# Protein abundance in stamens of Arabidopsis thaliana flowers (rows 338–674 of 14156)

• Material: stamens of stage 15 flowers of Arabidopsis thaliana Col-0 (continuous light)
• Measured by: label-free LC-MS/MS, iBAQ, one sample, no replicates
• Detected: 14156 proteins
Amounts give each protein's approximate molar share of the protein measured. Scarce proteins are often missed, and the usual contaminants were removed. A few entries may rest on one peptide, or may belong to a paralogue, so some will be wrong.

UGD3 (UDP-glucose 6-dehydrogenase 3) [Q9LF33]: 0.065%; CBR1 (NADH--cytochrome b5 reductase 1) [Q9ZNT1]: 0.065%; GASA10 (Gibberellin-regulated protein 10) [Q8LFM2]: 0.064%; CYTC-1 (Cytochrome c-1) [O23138]: 0.064%; UMK3 (UMP-CMP kinase 3) [O04905]: 0.064%; At3g24170 (Glutathione reductase, cytosolic) [P48641]: 0.064%; IAR4 (Pyruvate dehydrogenase E1 component subunit alpha-2, mitochondrial) [Q8H1Y0]: 0.064%; At1g07750 (AT1G07750 protein) [AT1G07750]: 0.064%; RPS10C (Small ribosomal subunit protein eS10x) [Q9LTF2]: 0.064%; E1 ALPHA (Pyruvate dehydrogenase E1 component subunit alpha-1, mitochondrial) [P52901]: 0.064%; KAS1 (3-oxoacyl-[acyl-carrier-protein] synthase I, chloroplastic) [P52410]: 0.063%; psaA (Photosystem I P700 chlorophyll a apoprotein A1) [P56766]: 0.063%; PRXIIE (Peroxiredoxin-2E, chloroplastic) [Q949U7]: 0.063%.
At2g30620 (Histone H1.2) [P26569]: 0.063%; At5g51950 (Uncharacterized protein At5g51950) [AT5G51950]: 0.063%; ERD10 (Dehydrin ERD10) [P42759]: 0.063%; CPN20 (20 kDa chaperonin, chloroplastic) [O65282]: 0.063%; PIP1-5 (Probable aquaporin PIP1-5) [Q8LAA6]: 0.062%; PDX13 (Pyridoxal 5'-phosphate synthase subunit PDX1.3) [Q8L940]: 0.062%; CHC2 (Clathrin heavy chain 2) [Q0WLB5]: 0.062%; At1g11770 (Berberine bridge enzyme-like 2) [Q9SA99]: 0.062%; NRS/ER (Bifunctional dTDP-4-dehydrorhamnose 3,5-epimerase/dTDP-4-dehydrorhamnose reductase) [Q9LQ04]: 0.062%; SCP2 (Sterol carrier protein 2) [Q9FMN0]: 0.062%; RPL34C (Large ribosomal subunit protein eL34x) [Q9LJW6]: 0.062%; ASP2 (Aspartate aminotransferase, cytoplasmic isozyme 1) [P46645]: 0.062%; At2g04115 (S-protein homolog) [AT2G04115]: 0.062%.
TUFA (Elongation factor Tu, chloroplastic) [P17745]: 0.061%; BXL4 (Beta-D-xylosidase 4) [Q9FLG1]: 0.061%; PSAF (Photosystem I reaction center subunit III, chloroplastic) [Q9SHE8]: 0.061%; UGP2 (UTP--glucose-1-phosphate uridylyltransferase 2) [Q9M9P3]: 0.061%; RD21C (Probable cysteine protease RD21C) [Q9LT78]: 0.061%; FBA4 (Fructose-bisphosphate aldolase 4, cytosolic) [F4KGQ0]: 0.06%; RPL30B (Large ribosomal subunit protein eL30y) [Q8VZ19]: 0.06%; CWINV4 (Beta-fructofuranosidase, insoluble isoenzyme CWINV4) [Q8W413]: 0.06%; BAS1 (2-Cys peroxiredoxin BAS1, chloroplastic) [Q96291]: 0.059%; RPS11C (Small ribosomal subunit protein uS17x) [P42733]: 0.059%; At5g08300 (Succinate--CoA ligase [ADP-forming] subunit alpha-1, mitochondrial) [P68209]: 0.059%; At5g48900 (Probable pectate lyase 20) [Q93WF1]: 0.059%; PBA1 (Proteasome subunit beta type-6) [Q8LD27]: 0.059%.
CRT1 (Calreticulin-1) [O04151]: 0.059%; SDRA (Short-chain dehydrogenase/reductase SDRA) [Q9S9W2]: 0.059%; RPS14A (Small ribosomal subunit protein uS11z) [Q9SIH0]: 0.059%; MOD1 (Enoyl-[acyl-carrier-protein] reductase [NADH], chloroplastic) [Q9SLA8]: 0.059%; CPN10 (10 kDa chaperonin, mitochondrial) [P34893]: 0.058%; CLPC1 (Chaperone protein ClpC1, chloroplastic) [Q9FI56]: 0.058%; At3g17020 (AT3g17020/K14A17_14) [AT3G17020]: 0.058%; RPL8A (Large ribosomal subunit protein uL2z) [P46286]: 0.058%; BGLU23 (Beta-glucosidase 23) [Q9SR37]: 0.057%; RPS27D (Small ribosomal subunit protein eS27w) [Q8L953]: 0.057%; XYL1 (Alpha-xylosidase 1) [Q9S7Y7]: 0.057%; NTR2 (Thioredoxin reductase 2) [Q39242]: 0.057%; CSY2 (Citrate synthase 2, peroxisomal) [Q9LXS6]: 0.057%.
APG (GDSL esterase/lipase APG) [Q9LU14]: 0.057%; PXG7 (Probable peroxygenase 7) [B3H7A9]: 0.057%; PGDH1 (D-3-phosphoglycerate dehydrogenase 1, chloroplastic) [O49485]: 0.057%; GSTF9 (Glutathione S-transferase F9) [O80852]: 0.056%; RPL36C (Large ribosomal subunit protein eL36x) [Q9LZ57]: 0.056%; RGP5 (Probable UDP-arabinopyranose mutase 5) [Q9FFD2]: 0.056%; ALDH2B7 (Aldehyde dehydrogenase family 2 member B7, mitochondrial) [Q8S528]: 0.056%; CSY4 (Citrate synthase 4, mitochondrial) [P20115]: 0.056%; RPS25B (Small ribosomal subunit protein eS25y) [Q9SIK2]: 0.056%; VHA-G1 (V-type proton ATPase subunit G1) [O82628]: 0.056%; CAT2 (Catalase-2) [P25819]: 0.056%; GDI2 (Guanosine nucleotide diphosphate dissociation inhibitor 2) [O24653]: 0.056%; TUBB4 (Tubulin beta-4 chain) [P24636]: 0.056%.
At4g02580 (NADH dehydrogenase [ubiquinone] flavoprotein 2, mitochondrial) [O22769]: 0.056%; RPL12B (Large ribosomal subunit protein uL11y) [Q9LFH5]: 0.056%; PAG1 (Proteasome subunit alpha type-3) [O23715]: 0.055%; CYP19-2 (Peptidyl-prolyl cis-trans isomerase CYP19-2) [Q9SKQ0]: 0.055%; ESFL9 (EMBRYO SURROUNDING FACTOR 1-like protein 9) [A8MQY8]: 0.055%; At3g07830 (PGA3) [AT3G07830]: 0.055%; TGG1 (Myrosinase 1) [P37702]: 0.055%; At5g11200 (RNA helicase) [AT5G11200]: 0.055%; KAT5 (3-ketoacyl-CoA thiolase 5, peroxisomal) [Q570C8]: 0.054%; ACCT2 (Acetyl-CoA acetyltransferase 2) [Q8S4Y1]: 0.054%; FBA2 (Fructose-bisphosphate aldolase 2, chloroplastic) [Q944G9]: 0.054%; FQR1 (NAD(P)H dehydrogenase (quinone) FQR1) [Q9LSQ5]: 0.054%; PME49 (Probable pectinesterase 49) [Q9LY18]: 0.054%.
At3g28220 (AT3g28220/T19D11_3) [AT3G28220]: 0.054%; NDPK3 (Nucleoside diphosphate kinase III, chloroplastic/mitochondrial) [O49203]: 0.054%; RD19A (Cysteine protease RD19A) [P43296]: 0.054%; ALDH7B4 (Aldehyde dehydrogenase family 7 member B4) [Q9SYG7]: 0.054%; GRF10 (14-3-3-like protein GF14 epsilon) [P48347]: 0.053%; AAE3 (Oxalate--CoA ligase) [Q9SMT7]: 0.053%; CYC1-1 (Cytochrome c1 1, heme protein, mitochondrial) [Q9LK29]: 0.053%; ACO1 (Aconitate hydratase 1) [Q42560]: 0.053%; GAD5 (Glutamate decarboxylase 5) [Q9LSH2]: 0.053%; AT5G08060: 0.053%; At3g12390 (Nascent polypeptide-associated complex subunit alpha-like protein 1) [Q9LHG9]: 0.053%; QCR6-1 (Cytochrome b-c1 complex subunit 6-1, mitochondrial) [Q0WWE3]: 0.053%; GGH2 (Gamma-glutamyl hydrolase 2) [O65355]: 0.053%.
IDH5 (Isocitrate dehydrogenase [NAD] catalytic subunit 5, mitochondrial) [Q945K7]: 0.052%; SPP2 (Probable sucrose-phosphatase 2) [Q9SJ66]: 0.052%; RPL10AA (Large ribosomal subunit protein uL1z) [Q8VZB9]: 0.052%; PLDALPHA2 (Phospholipase D alpha 2) [Q9SSQ9]: 0.052%; FBA3 (Fructose-bisphosphate aldolase 3, chloroplastic) [Q9ZU52]: 0.052%; FD3 (Ferredoxin-3, chloroplastic) [Q9ZQG8]: 0.052%; At3g47520 (Malate dehydrogenase, chloroplastic) [Q9SN86]: 0.052%; LCR25 (Defensin-like protein 159) [P82739]: 0.052%; PER3 (Peroxidase 3) [O23044]: 0.052%; At1g30350 (Probable pectate lyase 4) [Q9C8G4]: 0.052%; CBR2 (NADH-cytochrome b5 reductase-like protein) [P83291]: 0.052%; HSP70-6 (Heat shock 70 kDa protein 6, chloroplastic) [Q9STW6]: 0.051%; UCR1-1 (Cytochrome b-c1 complex subunit Rieske-1, mitochondrial) [Q94JS0]: 0.051%.
RABH1B (Ras-related protein RABH1b) [O80501]: 0.051%; PDF2.2 (Defensin-like protein 2) [Q39182]: 0.051%; ACT4 (Actin-4) [P53494]: 0.051%; TIF3I1 (Eukaryotic translation initiation factor 3 subunit I) [Q38884]: 0.051%; At1g28306 (S-protein homolog) [AT1G28306]: 0.051%; At4g31480 (Coatomer subunit beta-1) [Q9SV21]: 0.051%; At3g13930 (Dihydrolipoyllysine-residue acetyltransferase component 2 of pyruvate dehydrogenase complex, mitochondrial) [Q8RWN9]: 0.051%; APX3 (L-ascorbate peroxidase 3) [Q42564]: 0.051%; EXPA11 (Expansin-A11) [Q9LNU3]: 0.051%; PME67 (Probable pectinesterase 67) [Q9LSP1]: 0.051%; PYD1 (Dihydropyrimidine dehydrogenase (NADP(+)), chloroplastic) [Q9LVI9]: 0.051%; PSAL (Photosystem I reaction center subunit XI, chloroplastic) [Q9SUI4]: 0.05%; At2g36580 (Pyruvate kinase) [AT2G36580]: 0.05%.
RPL28C (Large ribosomal subunit protein eL28y) [Q9M0E2]: 0.05%; PLAT2 (PLAT domain-containing protein 2) [Q9SIE7]: 0.05%; CYP20-3 (Peptidyl-prolyl cis-trans isomerase CYP20-3, chloroplastic) [P34791]: 0.05%; SAR1A (Small COPII coat GTPase SAR1A) [O04834]: 0.05%; ACA13 (Putative calcium-transporting ATPase 13, plasma membrane-type) [Q9LIK7]: 0.05%; At2g19000 (At2g19000) [AT2G19000]: 0.05%; PAB1 (Proteasome subunit alpha type-2-A) [O23708]: 0.05%; PME48 (Probable pectinesterase 48) [Q9LY19]: 0.049%; OASA1 (Cysteine synthase 1) [P47998]: 0.049%; YchF1 (Obg-like ATPase 1) [Q9SA73]: 0.049%; CYP20-1 (Peptidyl-prolyl cis-trans isomerase CYP20-1) [Q9SP02]: 0.049%; CAT1 (Catalase-1) [Q96528]: 0.049%; At2g47050 (Invertase/pectin methylesterase inhibitor family protein) [AT2G47050]: 0.049%.
PUMP1 (Mitochondrial uncoupling protein 1) [O81845]: 0.049%; CCH (Copper transport protein CCH) [O82089]: 0.049%; ALDH12A1 (Delta-1-pyrroline-5-carboxylate dehydrogenase 12A1, mitochondrial) [Q8VZC3]: 0.049%; GRP17 (Tapetal oleosin GRP-17) [Q9LY09]: 0.048%; GRF2 (14-3-3-like protein GF14 omega) [Q01525]: 0.048%; AT1G70770: 0.048%; EMB1467 (NADH dehydrogenase [ubiquinone] iron-sulfur protein 1, mitochondrial) [Q9FGI6]: 0.048%; LRX3 (Leucine-rich repeat extensin-like protein 3) [Q9T0K5]: 0.048%; ATJ3 (Chaperone protein dnaJ 3) [Q94AW8]: 0.048%; RPT6A (26S proteasome regulatory subunit 8 homolog A) [Q9C5U3]: 0.048%; FRO1 (NADH dehydrogenase [ubiquinone] iron-sulfur protein 4, mitochondrial) [Q9FJW4]: 0.048%; TMN9 (Transmembrane 9 superfamily member 9) [Q9C5N2]: 0.048%; RPP2E (Large ribosomal subunit protein P2v) [Q9LUK2]: 0.048%.
RPS19A (Small ribosomal subunit protein eS19z) [Q9SGA6]: 0.048%; APA1 (Aspartic proteinase A1) [O65390]: 0.048%; At1g63060 (Uncharacterized protein) [AT1G63060]: 0.048%; At5g55070 (Dihydrolipoyllysine-residue succinyltransferase component of 2-oxoglutarate dehydrogenase complex 1, mitochondrial) [Q9FLQ4]: 0.047%; LAP1 (Leucine aminopeptidase 1) [P30184]: 0.047%; SPDSYN1 (Spermidine synthase 1) [Q9ZUB3]: 0.047%; LHCA3 (Photosystem I chlorophyll a/b-binding protein 3-1, chloroplastic) [Q9SY97]: 0.047%; PES1 (Phytyl ester synthase 1, chloroplastic) [Q9ZVN2]: 0.047%; SBT4.13 (Subtilisin-like protease SBT4.13) [Q9FIG2]: 0.047%; SBT1.7 (Subtilisin-like protease SBT1.7) [O65351]: 0.047%; SCPL49 (Serine carboxypeptidase-like 49) [P32826]: 0.047%; At1g13930 (Nodulin-related protein 2) [Q9XI93]: 0.047%; BCA3 (Beta carbonic anhydrase 3) [Q9ZUC2]: 0.047%.
UCRQ-2 (Cytochrome b-c1 complex subunit 8-2, mitochondrial) [Q9FLB7]: 0.047%; At2g20360 (NADH dehydrogenase [ubiquinone] 1 alpha subcomplex subunit 9, mitochondrial) [Q9SK66]: 0.047%; AT5G14030: 0.047%; At4g30140 (GDSL esterase/lipase At4g30140) [Q9SZW7]: 0.046%; ENDO3 (Endonuclease 3) [Q8LDW6]: 0.046%; GAPB (Glyceraldehyde-3-phosphate dehydrogenase GAPB, chloroplastic) [P25857]: 0.046%; DAP (LL-diaminopimelate aminotransferase, chloroplastic) [Q93ZN9]: 0.046%; RPL22B (Large ribosomal subunit protein eL22z) [Q9M9W1]: 0.046%; At3g07850 (Exopolygalacturonase clone GBGA483) [P49063]: 0.046%; ADF7 (Actin-depolymerizing factor 7) [Q67ZM4]: 0.046%; At3g07230 (Wound-induced basic protein) [AT3G07230]: 0.046%; SHM1 (Serine hydroxymethyltransferase 1, mitochondrial) [Q9SZJ5]: 0.046%; FOLD2 (Bifunctional protein FolD 2) [Q9LHH7]: 0.046%.
GAMMACA3 (Gamma carbonic anhydrase 3, mitochondrial) [Q94AU7]: 0.046%; RPS15C (Small ribosomal subunit protein uS19y) [Q9FY65]: 0.046%; SDF2 (Stromal cell-derived factor 2-like protein) [Q93ZE8]: 0.046%; ADPG1 (Polygalacturonase ADPG1) [O23147]: 0.046%; RGP4 (Probable UDP-arabinopyranose mutase 4) [Q9LUE6]: 0.046%; JAL23 (Jacalin-related lectin 23) [O80948]: 0.046%; LTPG1 (Non-specific lipid transfer protein GPI-anchored 1) [Q9C7F7]: 0.045%; At3g55410 (2-oxoglutarate dehydrogenase, E1 subunit-like protein) [AT3G55410]: 0.045%; RABE1C (Ras-related protein RABE1c) [P28186]: 0.045%; AXS2 (UDP-D-apiose/UDP-D-xylose synthase 2) [Q9SGE0]: 0.045%; GLN2 (Glutamine synthetase, chloroplastic/mitochondrial) [Q43127]: 0.045%; PP2A4 (Serine/threonine-protein phosphatase PP2A-4 catalytic subunit) [P48578]: 0.045%; SBT4.15 (Subtilisin-like protease SBT4.15) [Q9LZS6]: 0.045%.
CYTB5-E (Cytochrome b5 isoform E) [Q42342]: 0.045%; LRX4 (Leucine-rich repeat extensin-like protein 4) [Q9LHF1]: 0.045%; RPS28C (Small ribosomal subunit protein eS28x) [P34789]: 0.045%; UXS2 (UDP-glucuronic acid decarboxylase 2) [Q9LZI2]: 0.045%; At5g11420 (BIIDXI-like protein At5g11420) [Q9LYE7]: 0.045%; THFS (Formate--tetrahydrofolate ligase) [Q9SPK5]: 0.045%; At2g20760 (Clathrin light chain 1) [Q9SKU1]: 0.045%; FLA7 (Fasciclin-like arabinogalactan protein 7) [Q9SJ81]: 0.045%; EXLA1 (Expansin-like A1) [Q9LZT4]: 0.045%; PBD2 (Proteasome subunit beta type-2-B) [O24633]: 0.045%; PDIL1-4 (Protein disulfide isomerase-like 1-4) [Q9FF55]: 0.045%; RD21B (Probable cysteine protease RD21B) [Q9FMH8]: 0.044%; At5g05010 (Coatomer subunit delta) [Q93Y22]: 0.044%.
PPDK (Pyruvate, phosphate dikinase 1, chloroplastic) [O23404]: 0.044%; HINT1 (Adenylylsulfatase HINT1) [Q8GUN2]: 0.044%; At3g11780 (MD-2-related lipid recognition domain-containing protein / ML domain-containing protein) [AT3G11780]: 0.044%; ENODL19 (Early nodulin-like protein 19) [Q9STZ8]: 0.044%; RPS24A (Small ribosomal subunit protein eS24z) [Q9SS17]: 0.044%; At3g22845 (Transmembrane emp24 domain-containing protein p24beta3) [Q9LIL4]: 0.044%; GAMMACAL1 (Gamma carbonic anhydrase-like 1, mitochondrial) [Q9FMV1]: 0.044%; PMDH1 (Malate dehydrogenase 1, peroxisomal) [O82399]: 0.044%; ACX1 (Peroxisomal acyl-coenzyme A oxidase 1) [O65202]: 0.044%; At2g44790 (Uclacyanin-2) [O80517]: 0.044%; BFRUCT4 (Acid beta-fructofuranosidase 4, vacuolar) [Q39041]: 0.044%; PER9 (Peroxidase 9) [Q96512]: 0.044%; PRXIIC (Peroxiredoxin-2C) [Q9SRZ4]: 0.044%.
AGP31 (Non-classical arabinogalactan protein 31) [Q9FZA2]: 0.044%; AT4G16450: 0.044%; FUM2 (Fumarate hydratase 2) [Q9FI53]: 0.043%; RPS7A (Small ribosomal subunit protein eS7z) [Q9C514]: 0.043%; PBF1 (Proteasome subunit beta type-1) [P42742]: 0.043%; CRRSP48 [AT4G20640]: 0.043%; RPL13AA (Large ribosomal subunit protein uL13z) [Q9SFU1]: 0.043%; GRF12 (14-3-3-like protein GF14 iota) [Q9C5W6]: 0.043%; ACX4 (Acyl-coenzyme A oxidase 4, peroxisomal) [Q96329]: 0.043%; GSTU19 (Glutathione S-transferase U19) [Q9ZRW8]: 0.043%; At5g26717 (Membrane lipoprotein) [AT5G26717]: 0.043%; At4g34450 (Coatomer subunit gamma) [Q0WW26]: 0.043%; ACS (Acetyl-coenzyme A synthetase, chloroplastic/glyoxysomal) [B9DGD6]: 0.043%.
PDH-E1 ALPHA (Pyruvate dehydrogenase E1 component subunit alpha-3, chloroplastic) [O24457]: 0.043%; RIDA (Reactive Intermediate Deaminase A, chloroplastic) [Q94JQ4]: 0.043%; PSAT1 (Phosphoserine aminotransferase 1, chloroplastic) [Q96255]: 0.042%; VHA-C (V-type proton ATPase subunit C) [Q9SDS7]: 0.042%; At3g08030 (Uncharacterized protein At3g08030) [AT3G08030]: 0.042%; NAD7 (NADH dehydrogenase [ubiquinone] iron-sulfur protein 2) [P93306]: 0.042%; RPS27B (Small ribosomal subunit protein eS27y) [Q9M2F1]: 0.042%; EBP1 (ERBB-3 BINDING PROTEIN 1) [Q96327]: 0.042%; RPL6A (Large ribosomal subunit protein eL6z) [Q9FZ76]: 0.042%; SSL11 (Protein STRICTOSIDINE SYNTHASE-LIKE 11) [P92976]: 0.042%; SAM1 (S-adenosylmethionine synthase 1) [P23686]: 0.042%; At2g29340 (Tropinone reductase homolog At2g29340) [F4IKM1]: 0.042%; PGM1 (2,3-bisphosphoglycerate-independent phosphoglycerate mutase 1) [O04499]: 0.042%.
RPL32B (Large ribosomal subunit protein eL32y) [Q9FHG2]: 0.042%; At5g10160 (3-hydroxyacyl-[acyl-carrier-protein] dehydratase) [AT5G10160]: 0.042%; At1g15320 (Seed dormancy control protein) [AT1G15320]: 0.041%; DIM (Delta(24)-sterol reductase) [Q39085]: 0.041%; MP3 (Probable steroid-binding protein 3) [Q9SK39]: 0.041%; At4g23895 (AT4G23895 protein) [AT4G23895]: 0.041%; RPL4A (Large ribosomal subunit protein uL4z) [Q9SF40]: 0.041%; UEV1C (Ubiquitin-conjugating enzyme E2 variant 1C) [Q9SJ44]: 0.041%; CAM6 (Calmodulin-6) [Q03509]: 0.041%; RPL34B (Large ribosomal subunit protein eL34y) [Q9FE65]: 0.041%; LACS4 (Long chain acyl-CoA synthetase 4) [Q9T0A0]: 0.041%; SBT1.4 (Subtilisin-like protease SBT1.4) [Q9LVJ1]: 0.041%; At3g59480 (Probable fructokinase-4) [Q9M1B9]: 0.041%.
TSN1 (Ribonuclease TUDOR 1) [Q8VZG7]: 0.041%; CBSX3 (CBS domain-containing protein CBSX3, mitochondrial) [Q9LEV3]: 0.04%; At3g58610 (Ketol-acid reductoisomerase, chloroplastic) [Q05758]: 0.04%; AT5G48140: 0.04%; At4g02250 (Plant invertase/pectin methylesterase inhibitor superfamily protein) [AT4G02250]: 0.04%; COR47 (Dehydrin COR47) [P31168]: 0.04%; RPS2B (Small ribosomal subunit protein uS5y/uS5u/uS5v) [Q93VB8]: 0.04%; RPT1A (26S proteasome regulatory subunit 7 homolog A) [Q9SSB5]: 0.04%; At3g15020 (Malate dehydrogenase 2, mitochondrial) [Q9LKA3]: 0.04%; FKBP15-2 (Peptidyl-prolyl cis-trans isomerase FKBP15-2) [Q38936]: 0.04%; At3g54400 (Peptidase A1 domain-containing protein) [AT3G54400]: 0.04%; TIR (Toll/interleukin-1 receptor-like protein) [Q9SSN3]: 0.04%; At3g07680 (Transmembrane emp24 domain-containing protein p24beta2) [Q9S7M9]: 0.04%.
HSP70-14 (Heat shock 70 kDa protein 14) [Q9S7C0]: 0.04%; RPN11 (26S proteasome non-ATPase regulatory subunit 14 homolog) [Q9LT08]: 0.04%; RPN10 (26S proteasome non-ATPase regulatory subunit 4 homolog) [P55034]: 0.039%; At3g07010 (Probable pectate lyase 8) [Q9M8Z8]: 0.039%; CPN60A1 (Chaperonin 60 subunit alpha 1, chloroplastic) [P21238]: 0.039%; At1g62020 (Coatomer subunit alpha-1) [Q94A40]: 0.039%; GDI1 (Guanosine nucleotide diphosphate dissociation inhibitor 1) [Q96254]: 0.039%; MDAR2 (Monodehydroascorbate reductase 2) [Q93WJ8]: 0.039%; GDPDL6 (Glycerophosphodiester phosphodiesterase GDPDL6) [Q9FGT9]: 0.039%; At5g22580 (Stress-response A/B barrel domain-containing protein At5g22580) [Q9FK81]: 0.039%; At5g15110 (Probable pectate lyase 19) [Q9LFP5]: 0.039%; ALDH5F1 (Succinate-semialdehyde dehydrogenase, mitochondrial) [Q9SAK4]: 0.039%; LACS1 (Long chain acyl-CoA synthetase 1) [O22898]: 0.039%.
STP9 (Sugar transport protein 9) [Q9SX48]: 0.039%; CYTB5-D (Cytochrome B5 isoform D) [Q9ZWT2]: 0.039%; MUR1 (GDP-mannose 4,6 dehydratase 2) [P93031]: 0.038%; ALEU (Thiol protease aleurain) [Q8H166]: 0.038%; At5g47890 (NADH dehydrogenase [ubiquinone] 1 alpha subcomplex subunit 2) [Q9FIJ2]: 0.038%; ATTI3 (Defensin-like protein 194) [O22867]: 0.038%; PDF2.3 (Defensin-like protein 1) [Q9ZUL7]: 0.038%; SDH5 (Succinate dehydrogenase subunit 5, mitochondrial) [Q9SX77]: 0.038%; At1g04170 (protein-synthesizing GTPase) [AT1G04170]: 0.038%; VLN2 (Villin-2) [O81644]: 0.038%; At3g62730 (Desiccation-like protein) [AT3G62730]: 0.038%; OST48 (Dolichyl-diphosphooligosaccharide--protein glycosyltransferase 48 kDa subunit) [Q944K2]: 0.038%; CGR2 (Probable pectin methylesterase CGR2) [Q9M2Y6]: 0.038%.
PME3 (Pectinesterase/pectinesterase inhibitor 3) [O49006]: 0.038%; At5g02240 (Uncharacterized protein At5g02240) [Q94EG6]: 0.038%; At1g32060 (Phosphoribulokinase, chloroplastic) [P25697]: 0.038%; psaB (Photosystem I P700 chlorophyll a apoprotein A2) [P56767]: 0.038%; At5g20950 (Beta-D-glucan exohydrolase-like protein) [AT5G20950]: 0.038%; AT3G52500: 0.037%; QCR7-1 (Cytochrome b-c1 complex subunit 7-1, mitochondrial) [Q9SUU5]: 0.037%; LPD2 (Dihydrolipoyl dehydrogenase 2, chloroplastic) [F4JLP5]: 0.037%; TIF3F1 (Eukaryotic translation initiation factor 3 subunit F) [O04202]: 0.037%; At3g23600 (Dienelactone hydrolase domain-containing protein) [AT3G23600]: 0.037%; ATTI6 (Defensin-like protein 197) [O22869]: 0.037%; CIB22 (NADH dehydrogenase [ubiquinone] 1 beta subcomplex subunit 9) [Q945M1]: 0.037%; SDP6 (Glycerol-3-phosphate dehydrogenase SDP6, mitochondrial) [Q9SS48]: 0.037%.
At4g31340 (Uncharacterized protein At4g31340) [AT4G31340]: 0.037%; SEC13B (Protein transport protein SEC13 homolog B) [O64740]: 0.037%; ALAAT1 (Alanine aminotransferase 1, mitochondrial) [F4I7I0]: 0.037%; RABB1C (Ras-related protein RABB1c) [P92963]: 0.037%; LCR5 (Defensin-like protein 149) [Q8S8H3]: 0.037%; FLA3 (Fasciclin-like arabinogalactan protein 3) [Q9ZQ23]: 0.037%; COX2 (Cytochrome c oxidase subunit 2) [P93285]: 0.037%; At5g13850 (Nascent polypeptide-associated complex subunit alpha-like protein 3) [Q6ICZ8]: 0.037%; AMC4 (Metacaspase-4) [O64517]: 0.037%; DIR20 (Dirigent protein 20) [Q9C891]: 0.037%; CPN60B1 (Chaperonin 60 subunit beta 1, chloroplastic) [P21240]: 0.037%; CAP1 (Cyclase-associated protein 1) [O65902]: 0.037%; CCOAOMT1 (Caffeoyl-CoA O-methyltransferase 1) [O49499]: 0.037%.
RABC1 (Ras-related protein RABC1) [O23657]: 0.037%; At3g03100 (Probable NADH dehydrogenase [ubiquinone] 1 alpha subcomplex subunit 12) [Q9M9M9]: 0.037%; ACBP6 (Acyl-CoA-binding domain-containing protein 6) [P57752]: 0.037%; At1g76965 (Uncharacterized protein) [AT1G76965]: 0.036%; PAF1 (Proteasome subunit alpha type-1-A) [P34066]: 0.036%; At3g48140 ((thale cress) hypothetical protein) [AT3G48140]: 0.036%; GRXC4 (Glutaredoxin-C4) [Q8LFQ6]: 0.036%; At5g11770 (NADH dehydrogenase [ubiquinone] iron-sulfur protein 7, mitochondrial) [Q42577]: 0.036%; COX5B-2 (Cytochrome c oxidase subunit 5b-2, mitochondrial) [Q9SSB8]: 0.036%; VHA-a3 (V-type proton ATPase subunit a3) [Q8W4S4]: 0.036%; BTR1 (Protein BTR1) [Q9LZ82]: 0.036%; ILL4 (IAA-amino acid hydrolase ILR1-like 4) [O04373]: 0.036%; SUMO1 (Small ubiquitin-related modifier 1) [P55852]: 0.036%.
GAL1 (Galactokinase) [Q9SEE5]: 0.035%; COX5B-1 (Cytochrome c oxidase subunit 5b-1, mitochondrial) [Q9LW15]: 0.035%; LCR17 (Defensin-like protein 151) [Q9T0E3]: 0.035%; NSP5 (Thiohydroximate-O-sulfate sulfur/sulfate-lyase (nitrile-forming) NSP5) [Q93XW5]: 0.035%; At5g45950 (GDSL esterase/lipase At5g45950) [Q9FJ41]: 0.035%; HACL (2-hydroxyacyl-CoA lyase) [Q9LF46]: 0.035%; At1g02816 (Uncharacterized protein) [AT1G02816]: 0.035%; At2g31425 (Plant invertase/pectin methylesterase inhibitor superfamily protein) [AT2G31425]: 0.035%; NTF2A (Nuclear transport factor 2A) [Q9FZK4]: 0.035%; UAH (Ureidoglycolate hydrolase) [Q8VXY9]: 0.035%; ASD1 (Alpha-L-arabinofuranosidase 1) [Q9SG80]: 0.035%; CYSC1 (Bifunctional L-3-cyanoalanine synthase/cysteine synthase C1, mitochondrial) [Q9S757]: 0.035%.